Metabolites in blood serum of human organ donors by GC-MS

Blood serum from deceased multi-organ donors with normoglycaemia, pre-diabetes or type 2 diabetes was analysed by gas chromatography-time-of-flight mass spectrometry after derivatization. Donors had been in intensive care, so fasting, stress and medication may shape the circulating metabolites. 1,5-Anhydroglucitol is a dietary polyol whose blood level falls when glucose spills into urine, making it a marker of recent glycaemia.

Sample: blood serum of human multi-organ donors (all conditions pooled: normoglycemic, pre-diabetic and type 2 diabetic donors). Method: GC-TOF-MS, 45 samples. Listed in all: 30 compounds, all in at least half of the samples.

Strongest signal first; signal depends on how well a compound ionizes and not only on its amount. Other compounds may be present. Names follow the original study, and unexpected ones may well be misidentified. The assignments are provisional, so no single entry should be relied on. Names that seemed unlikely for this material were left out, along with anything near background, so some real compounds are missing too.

| metabolite | seen in |
| --- | --- |
| Pyroglutamic acid | 45/45 |
| Urea | 45/45 |
| 3-Hydroxybutyric acid | 45/45 |
| Lysine | 45/45 |
| Cysteine | 45/45 |
| Docosahexaenoic acid | 45/45 |
| Oleic acid | 45/45 |
| Uric acid | 45/45 |
| Valine | 45/45 |
| Linoleic acid | 45/45 |
| Glutamine | 44/45 |
| Glucuronic acid | 45/45 |
| Leucine | 45/45 |
| Palmitic acid | 45/45 |
| 1,5-Anhydroglucitol | 45/45 |
| Threonine | 45/45 |
| Phenylalanine | 45/45 |
| scyllo-Inositol | 45/45 |
| Erythritol | 45/45 |
| Indole-3-acetic acid | 45/45 |
| Gluconic acid | 45/45 |
| Arachidonic acid | 45/45 |
| alpha-Tocopherol | 45/45 |
| Maltose | 45/45 |
| Inosine | 45/45 |
| Isomaltose | 45/45 |
| Heptadecanoic acid | 45/45 |
| 3-Methylhistidine | 45/45 |
| 2-Oxoglutaric acid | 45/45 |
| cis-Aconitic acid | 45/45 |

Pyroglutamic acid ranks first, but in GC-MS it is partly formed from glutamine and glutamate during derivatization, so its rank overstates its native amount. Urea, the ketone body 3-hydroxybutyric acid, amino acids and free fatty acids such as docosahexaenoic, oleic and linoleic acids make up much of the rest of the list. The 45 samples come from 43 donors, so some are repeat measurements of the same individuals.